## Metabolite levels in Candida albicans atg1Δ and ATG1-complemented strains across batch growth and glucose depletion

An autophagy-deficient Candida albicans strain (atg1Δ/atg1Δ with an empty plasmid) and the same deletion strain carrying ATG1 on a plasmid were grown in YPD medium. Cells were collected during logarithmic growth and at 24, 48 and 72 h, when the glucose had been used up. ATG1 encodes the kinase that starts autophagy, which lets starving cells recycle their own proteins and organelles. Polar metabolites were measured by GC-MS after trimethylsilyl derivatization and normalized to dry cell weight.

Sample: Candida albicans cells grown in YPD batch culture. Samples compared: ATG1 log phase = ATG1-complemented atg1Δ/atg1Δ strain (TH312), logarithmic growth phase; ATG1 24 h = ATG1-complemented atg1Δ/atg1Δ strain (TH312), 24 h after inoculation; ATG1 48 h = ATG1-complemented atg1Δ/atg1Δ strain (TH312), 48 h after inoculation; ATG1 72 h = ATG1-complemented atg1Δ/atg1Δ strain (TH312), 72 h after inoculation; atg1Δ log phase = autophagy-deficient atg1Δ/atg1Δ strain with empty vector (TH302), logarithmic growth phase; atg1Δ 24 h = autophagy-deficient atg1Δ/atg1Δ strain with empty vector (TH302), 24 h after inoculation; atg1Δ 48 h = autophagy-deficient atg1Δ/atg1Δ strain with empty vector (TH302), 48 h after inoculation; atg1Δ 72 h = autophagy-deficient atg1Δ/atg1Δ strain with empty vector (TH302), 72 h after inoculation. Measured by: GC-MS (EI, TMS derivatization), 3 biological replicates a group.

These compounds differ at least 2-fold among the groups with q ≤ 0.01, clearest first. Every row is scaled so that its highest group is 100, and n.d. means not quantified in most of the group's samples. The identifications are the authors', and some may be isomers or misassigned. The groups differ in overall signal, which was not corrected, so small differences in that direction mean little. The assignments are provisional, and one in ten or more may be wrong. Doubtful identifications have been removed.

molecule	ATG1 log phase	ATG1 24 h	ATG1 48 h	ATG1 72 h	atg1Δ log phase	atg1Δ 24 h	atg1Δ 48 h	atg1Δ 72 h
Glutaric acid	<1	<1	18	26	<1	<1	47	100
Glycerol	93	<1	<1	<1	100	<1	<1	<1
Aconitic acid	<1	14	55	100	<1	<1	<1	<1
Proline	84	55	4	6	100	44	1	1
GABA	100	<1	1	2	51	1	1	<1
Alanine	100	31	6	8	100	23	3	2
Ornithine	94	100	14	12	64	79	4	2
Malic acid	100	27	9	11	58	21	5	3
Phosphoethanolamine	<1	21	73	74	15	22	75	100
Threonine	85	9	13	23	100	5	5	5
Citric acid or Isocitric acid	10	20	60	100	6	15	36	40
Serine	91	38	11	24	100	37	6	5
trans-4-Hydroxyproline	14	67	88	100	14	62	95	100
Leucine	52	46	100	83	57	26	50	19
Valine	66	100	72	78	72	82	42	23
Isoleucine	46	50	97	100	50	30	35	23
Aspartic acid	27	88	100	71	28	78	71	45

Glycerol, GABA, alanine, serine, threonine and proline are highest during log-phase growth and fall sharply once glucose is gone, while trans-4-hydroxyproline and phosphoethanolamine rise later in both strains. Aconitic acid appears from 24 h onward in the complemented strain but stays at or near zero throughout in the atg1Δ strain. Log-phase samples had far less dry mass than the later ones, so comparisons against log phase depend on weighing very small pellets.